**Acetaminophen glucuronide**

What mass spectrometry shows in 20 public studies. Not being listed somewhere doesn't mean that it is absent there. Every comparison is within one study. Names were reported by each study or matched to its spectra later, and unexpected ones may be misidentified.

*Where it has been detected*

urine (Homo sapiens) — 9 studies
blood plasma (Homo sapiens) — 7 studies
blood serum (Homo sapiens) — 2 studies
colostrum (Homo sapiens) — 1 study
blood plasma (Homo sapiens with Trypanosoma brucei) — 1 study

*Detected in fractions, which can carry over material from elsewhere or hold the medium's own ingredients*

urine, extracellular vesicles (Homo sapiens) — 1 study

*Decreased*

urine of healthy human adults; men vs women: 4.1x (n=83)